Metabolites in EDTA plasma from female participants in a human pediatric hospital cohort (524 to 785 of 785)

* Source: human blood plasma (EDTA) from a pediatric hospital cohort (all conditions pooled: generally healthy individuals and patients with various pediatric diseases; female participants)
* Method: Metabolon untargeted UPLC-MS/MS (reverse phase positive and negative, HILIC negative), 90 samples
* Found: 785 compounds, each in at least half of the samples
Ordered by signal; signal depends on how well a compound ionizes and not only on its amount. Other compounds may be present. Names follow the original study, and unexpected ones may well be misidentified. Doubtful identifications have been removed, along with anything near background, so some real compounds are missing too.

Adenine: seen in 88 of 90; Glycochenodeoxycholic acid glucuronide: seen in 88 of 90; 1,7-Dimethyluric acid: seen in 72 of 90; CAR 20:3; Ursodeoxycholic acid: seen in 76 of 90; CAR 18:1;DC; S-Allylcysteine: seen in 71 of 90; Tiglylcarnitine: seen in 89 of 90; 3-Methoxycatechol sulfate: seen in 71 of 90; Stearoylcholine: seen in 58 of 90; 2-Hydroxynervonic acid; Kynurenic acid; 2-Aminophenol sulfate: seen in 86 of 90; 4-Ethylcatechol sulfate: seen in 79 of 90; Sphinganine 1-phosphate; Succinimide; 2-Hydroxyoctanoic acid; Sphinganine; 5-Acetylamino-6-formylamino-3-methyluracil: seen in 65 of 90; Phenylacetylcarnitine: seen in 85 of 90; Androsterone glucuronide: seen in 78 of 90.
Cer 18:0;O2/18:0: seen in 70 of 90; CAR 6:0;OH; gamma-Glu-Ile; 3-Hydroxyhexanoic acid; CAR 20:1; 2-Hydroxy-3-methylpentanoic acid; Spermidine; Azelaic acid; Perfluorooctanoic acid: seen in 89 of 90; p-Cresol glucuronide: seen in 74 of 90; Cer 32:1;O2: seen in 77 of 90; LPC 24:0: seen in 84 of 90; CAR 18:0;DC; Levoglucosan: seen in 69 of 90; Cortisone: seen in 84 of 90; Orotidine: seen in 84 of 90; Oleoyl ethanolamide: seen in 85 of 90; N-Acetyl-2-aminooctanoic acid: seen in 89 of 90; N-Acetylcarnosine: seen in 86 of 90; Glycerol 3-phosphate; Docosanedioic acid.
gamma-Glu-His; Lanthionine: seen in 89 of 90; Gentisic acid: seen in 84 of 90; Sucrose: seen in 81 of 90; 2-Hydroxylauric acid: seen in 89 of 90; Alliin: seen in 61 of 90; Dopamine 3-O-sulfate; CAR 20:2: seen in 89 of 90; 5alpha-Pregnane-3beta,20alpha-diol monosulfate: seen in 80 of 90; C-Glycosyltryptophan; beta-Sitosterol: seen in 83 of 90; 1-Carboxyethylphenylalanine; Cer 17:1;O2/16:0: seen in 85 of 90; Dihydroorotic acid: seen in 86 of 90; LPE P-18:1; 12,13-DiHOME: seen in 89 of 90; Deoxycholic acid glucuronide: seen in 85 of 90; Hydrocinnamic acid: seen in 66 of 90; cis-Urocanic acid: seen in 88 of 90; Cystathionine: seen in 89 of 90; CAR 17:0.
Adipic acid: seen in 84 of 90; LPG 18:1: seen in 70 of 90; gamma-Glu-Phe; Carboxyethyl-GABA: seen in 85 of 90; S-Methylcysteine; 5alpha-Pregnane-3beta,20beta-diol monosulfate: seen in 81 of 90; N6-Acetyllysine; MG 20:4: seen in 81 of 90; 9,10-DiHOME: seen in 89 of 90; DG 14:0_18:2: seen in 65 of 90; Taurochenodeoxycholic acid 3-sulfate: seen in 83 of 90; 6-Oxopiperidine-2-carboxylic acid: seen in 89 of 90; Glycerophosphoglycerol: seen in 88 of 90; Cinnamoylglycine: seen in 73 of 90; Salicyluric acid: seen in 87 of 90; N-Acetyl-beta-alanine; Ribitol; 3,4-Methyleneheptanoic acid: seen in 69 of 90; MG 18:3: seen in 76 of 90; Lithocholic acid sulfate: seen in 66 of 90; Isovaleric acid: seen in 48 of 90.
LPG 18:2; Etiocholanolone glucuronide: seen in 74 of 90; N-Acetylaspartylglutamic acid: seen in 88 of 90; Glycohyocholic acid: seen in 85 of 90; 2-Furoylglycine: seen in 73 of 90; 3-Methylglutaric acid or 2-Methylglutaric acid: seen in 73 of 90; Homocitrulline: seen in 86 of 90; N-Acetylhistidine: seen in 77 of 90; FA 12:1;DC: seen in 89 of 90; 3-(3-Hydroxyphenyl)propanoic acid: seen in 63 of 90; HexCer 18:1;O2/23:1 or HexCer 17:1;O2/24:1: seen in 67 of 90; Uracil: seen in 86 of 90; Glycoursodeoxycholic acid sulfate: seen in 55 of 90; Tetradecadienedioic acid: seen in 82 of 90; 1-Carboxyethylvaline: seen in 86 of 90; N-Acetylalliin: seen in 61 of 90; CAR 20:0: seen in 87 of 90; Metabolonic lactone sulfate: seen in 86 of 90; Pregnanediol 3-O-glucuronide: seen in 75 of 90; Deoxycholic acid sulfate: seen in 71 of 90; Pimeloylcarnitine or 3-Methyladipoylcarnitine: seen in 84 of 90.
2-Methylbutyrylglycine: seen in 60 of 90; 3-Ureidopropionic acid: seen in 85 of 90; Sebacic acid; delta-Tocopherol: seen in 53 of 90; N-Palmitoylglycine; Glycomuricholic acid: seen in 73 of 90; 4-Hydroxyglutamic acid: seen in 85 of 90; Hyocholic acid: seen in 87 of 90; Methyl indole-3-acetate: seen in 85 of 90; N-Acetylvaline; 5alpha-Androstane-3alpha,17beta-diol monosulfate: seen in 70 of 90; 11beta-Hydroxyandrosterone 3-glucuronide: seen in 79 of 90; CAR 24:1: seen in 73 of 90; IMP: seen in 61 of 90; Isobutyrylglycine: seen in 79 of 90; Cytidine: seen in 85 of 90; 2-Hydroxyeicosanoic acid: seen in 84 of 90; 2-Hydroxyglutaric acid: seen in 85 of 90; 2-Hydroxybehenic acid: seen in 89 of 90; Phenylpyruvic acid: seen in 87 of 90; Linoleoyl ethanolamide: seen in 88 of 90.
Xylose: seen in 71 of 90; Suberic acid: seen in 81 of 90; 4-Allylpyrocatechol sulfate: seen in 77 of 90; 4-Vinylguaiacol sulfate: seen in 56 of 90; Hexanoylglutamine: seen in 86 of 90; N-Acetylglucosaminylasparagine: seen in 86 of 90; Taurodeoxycholic acid 3-sulfate: seen in 68 of 90; Indoleacetylcarnitine: seen in 77 of 90; 1-Methylhistidine: seen in 83 of 90; Arabinose: seen in 59 of 90; N-Palmitoyl serine: seen in 52 of 90; Vanilloylglycine: seen in 77 of 90; Sphingadienine; PE 16:0_18:0: seen in 63 of 90; Vanillylmandelic acid; LPG 16:0: seen in 86 of 90; beta-Citrylglutamic acid; Isovalerylglycine: seen in 82 of 90; Cortolone glucuronide: seen in 82 of 90; Cer 35:1;O2: seen in 65 of 90; 2-Aminooctanoic acid: seen in 86 of 90.
N-Oleoyl serine: seen in 87 of 90; Oxindole: seen in 71 of 90; Hydantoin-5-propionic acid: seen in 78 of 90; N-Acetylphenylalanine; Propionylglycine: seen in 86 of 90; Dihydrothymine; CAR 9:0: seen in 85 of 90; Guanidoacetic acid: seen in 89 of 90; N-Acetyltaurine: seen in 89 of 90; Dihomo-linolenoylcholine: seen in 58 of 90; 3-Hydroxysebacic acid: seen in 88 of 90; Galactosylhydroxylysine: seen in 73 of 90; CAR 22:0: seen in 81 of 90; gamma-Glutamyl-2-aminobutyric acid: seen in 76 of 90; N-Acetylglutamine: seen in 74 of 90; S-Methylmethionine: seen in 52 of 90; Cysteinesulfinic acid: seen in 81 of 90; 5alpha-Pregnane-diol disulfate: seen in 69 of 90; MG 20:3: seen in 63 of 90; Docosahexaenoylcholine: seen in 57 of 90; PE 16:0_16:0: seen in 60 of 90.
Hypotaurine: seen in 88 of 90; Undecanedioic acid: seen in 85 of 90; CAR 18:1;OH: seen in 69 of 90; Glycolithocholic acid: seen in 59 of 90; Tyramine O-sulfate: seen in 83 of 90; N-Acetyl-1-methylhistidine: seen in 68 of 90; gamma-Glu-Ala: seen in 52 of 90; N6-Carbamoylthreonyladenosine; Anthranilic acid: seen in 65 of 90; 2-Naphthol sulfate: seen in 76 of 90; 4-Hydroxyphenylacetoylcarnitine: seen in 65 of 90; Dimethyl sulfone: seen in 54 of 90; Methyl glucopyranoside: seen in 81 of 90; N-Acetylleucine: seen in 86 of 90; delta-CEHC: seen in 84 of 90; CAR 22:4: seen in 77 of 90; Ferulic acid 4-sulfate: seen in 45 of 90; Ile-Gly: seen in 71 of 90; LPA 20:4: seen in 68 of 90; N-Oleoyl taurine: seen in 70 of 90; 4-Methoxyphenol sulfate: seen in 74 of 90.
Cytosine: seen in 64 of 90; 1,3-Dimethyluric acid: seen in 55 of 90; 5alpha-Androstane-3beta,17alpha-diol disulfate: seen in 62 of 90; 3-Hydroxy-2-methylpyridine sulfate: seen in 58 of 90; 7-Methyluric acid: seen in 69 of 90; N-Formylphenylalanine: seen in 79 of 90; 1-Methyluric acid: seen in 47 of 90; Anandamide: seen in 74 of 90; N-Acetyltryptophan: seen in 89 of 90; SPB 16:1;O2: seen in 84 of 90; 1-Carboxyethylleucine: seen in 78 of 90; 1,3,7-Trimethyluric acid: seen in 53 of 90; Pantoic acid: seen in 73 of 90; Retinal; Val-Gly: seen in 52 of 90; Tauromuricholic acid: seen in 57 of 90; N-Acetyltyrosine: seen in 66 of 90; N-Carbamoylalanine: seen in 64 of 90; 3-Indoleglyoxylic acid: seen in 81 of 90; 5-Hydroxy-2-methylpyridine sulfate: seen in 47 of 90; 1-Carboxyethylisoleucine: seen in 75 of 90.
N-Formylanthranilic acid: seen in 76 of 90; 3-Methylcytidine: seen in 54 of 90; Vanillactic acid: seen in 86 of 90; 2-Hydroxycaproic acid: seen in 64 of 90; Spermine: seen in 57 of 90; gamma-Glu-Trp: seen in 87 of 90; 5alpha-Androstane-3beta,17beta-diol monosulfate: seen in 60 of 90; CAR 22:5: seen in 56 of 90; Pregnanolone sulfate or Allopregnanolone sulfate: seen in 51 of 90; 3,7-Dimethyluric acid: seen in 59 of 90; Caffeic acid sulfate: seen in 50 of 90; S-Adenosylhomocysteine: seen in 88 of 90; Hydroquinone sulfate: seen in 70 of 90; Dihydrouracil: seen in 60 of 90; Eugenol sulfate: seen in 60 of 90; Mesobilirubinogen: seen in 58 of 90; gamma-CEHC glucuronide: seen in 74 of 90; N-Acetyl-3-methylhistidine: seen in 48 of 90; FAD: seen in 84 of 90; 4-Acetylcatechol sulfate: seen in 62 of 90; Picolinoylglycine: seen in 75 of 90.
N1,N12-Diacetylspermine: seen in 56 of 90; Acisoga: seen in 77 of 90; Vanillic alcohol sulfate: seen in 52 of 90; 3-Hydroxydodecanedioic acid: seen in 59 of 90; 4-Methylguaiacol sulfate: seen in 57 of 90; Ethylparaben sulfate: seen in 48 of 90; Tauroursodeoxycholic acid: seen in 53 of 90; Xanthurenic acid: seen in 78 of 90; 3-Ethylcatechol sulfate: seen in 51 of 90; N-Acetylcitrulline: seen in 55 of 90; 3-(3-Amino-3-carboxypropyl)uridine: seen in 75 of 90; 1-Carboxyethyltyrosine: seen in 64 of 90; Ethyl alpha-glucopyranoside: seen in 47 of 90; 4-Acetylphenol sulfate: seen in 60 of 90; 5alpha-Androstan-3alpha,17alpha-diol monosulfate: seen in 48 of 90; LPG 18:0: seen in 47 of 90; 2-Acetamidophenol sulfate: seen in 45 of 90; Deoxyuridine: seen in 48 of 90; o-Cresol sulfate: seen in 47 of 90; 2'-O-Methyluridine: seen in 69 of 90; 3beta-Hydroxy-5-cholenoic acid: seen in 57 of 90.
17alpha-Hydroxypregnenolone 3-sulfate: seen in 51 of 90; 3,4-Methyleneheptanoylcarnitine: seen in 60 of 90; Indole-3-carboxylic acid: seen in 72 of 90; Hexanoylglycine: seen in 51 of 90; N-Stearoyltaurine: seen in 47 of 90; delta-CEHC glucuronide: seen in 50 of 90; Indoleacetyl glutamine: seen in 51 of 90; Phenylacetylglutamic acid: seen in 52 of 90; Leu-Gly: seen in 55 of 90; Phenylacetic acid: seen in 49 of 90.